Endotoxin-induced acute lung injury versus control in mouse lung, positive-mode LC-MS

Mice were challenged with endotoxin (lipopolysaccharide, LPS), which induces acute lung injury marked by neutrophil influx, edema and oxidative stress, or with PBS. Both groups received PBS in place of the probiotic Lactobacillus johnsonii. Whole-lung extracts were compared by untargeted LC-MS in positive ion mode.

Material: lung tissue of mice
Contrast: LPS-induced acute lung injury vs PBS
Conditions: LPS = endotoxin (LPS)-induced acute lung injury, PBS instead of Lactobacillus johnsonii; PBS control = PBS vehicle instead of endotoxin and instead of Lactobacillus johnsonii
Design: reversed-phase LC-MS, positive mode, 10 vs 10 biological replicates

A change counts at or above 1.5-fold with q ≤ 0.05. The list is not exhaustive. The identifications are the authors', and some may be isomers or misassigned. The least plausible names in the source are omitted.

Of 108 compounds tested, 14 were higher and 15 lower in “LPS” than in “PBS control”.

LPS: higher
N-Acetylaspartic acid: 6×, q=0.0004; CAR 4:0;OH: 3.3×, q=0.0003; Leu-Pro: 2.6×, q=0.0008; Cytosine: 2.5×, q=0.0004; Cystine: 2.4×, q=0.008; gamma-Glu-Cys: 2.3×, q=0.0007; CAR 3:0: 1.9×, q=0.0002; Methionine sulfoxide: 1.9×, q=6e-05; N-Acetylglutamic acid: 1.9×, q=3e-05; CAR 12:0: 1.8×, q=0.006; Pantothenic acid: 1.8×, q=6e-05; Creatine: 1.8×, q=3e-05; N-Glycolylneuraminic acid: 1.7×, q=9e-05; CAR 14:0: 1.5×, q=0.006.

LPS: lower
Guanine: 7.9×, q=7e-05; 4-Guanidinobutanoic acid: 3.1×, q=9e-05; GMP: 2.8×, q=0.0008; Trimethylamine N-oxide: 2.7×, q=0.003; Glycerophosphoethanolamine: 2.3×, q=0.005; N1-Methyl-2-pyridone-5-carboxamide: 1.9×, q=6e-05; 5-Hydroxyindoleacetic acid: 1.8×, q=0.001; LPC 14:0: 1.7×, q=0.0002; CAR 6:0: 1.7×, q=0.008; Xanthurenic acid: 1.6×, q=0.02; Asp-Glu: 1.6×, q=0.0007; LPE 16:1: 1.6×, q=0.002; LPC 20:1: 1.6×, q=0.0009; 4-Pyridoxic acid: 1.5×, q=0.0004; Oxindole: 1.5×, q=0.003.

Short-chain acylcarnitines and oxidation-related compounds such as methionine sulfoxide, cystine and gamma-glutamylcysteine rise in injured lungs. Guanine and GMP fall, as do trimethylamine N-oxide and oxindole, an indole derived from tryptophan by gut bacteria. Injured lung takes up fluid and inflammatory cells, so shifts partly reflect changes in tissue composition.